Targeted polar dissolved organic compounds in deep seawater near the East Pacific Rise 9°50′N vent field

Deep seawater was collected near the hydrothermal vent field at 9°50′N on the East Pacific Rise to serve as a background reference for vent fluids. The water was filtered, acidified and its dissolved organic matter concentrated by solid-phase extraction. Selected polar compounds were then quantified against authentic standards by liquid chromatography with triple quadrupole mass spectrometry, with concentrations corrected for extraction losses.

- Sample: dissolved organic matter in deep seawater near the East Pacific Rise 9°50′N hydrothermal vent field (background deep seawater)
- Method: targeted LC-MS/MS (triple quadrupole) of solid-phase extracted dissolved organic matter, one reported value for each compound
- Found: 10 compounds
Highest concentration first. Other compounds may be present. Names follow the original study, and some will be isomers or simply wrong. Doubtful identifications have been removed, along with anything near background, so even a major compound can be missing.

- Isoleucine
- Adenosine
- Dethiobiotin
- 2,3-Dihydroxypropane-1-sulfonic acid
- NADP+
- Pantothenic acid
- Glucosamine 6-phosphate
- Riboflavin
- Folic acid
- Glucose 6-phosphate

A branched-chain amino acid leads the list by a wide margin. The chromatography cannot separate leucine from isoleucine, so that row covers both. Further down are B-vitamin-related compounds such as dethiobiotin, pantothenic acid, riboflavin and folic acid, together with the organic sulfonate DHPS.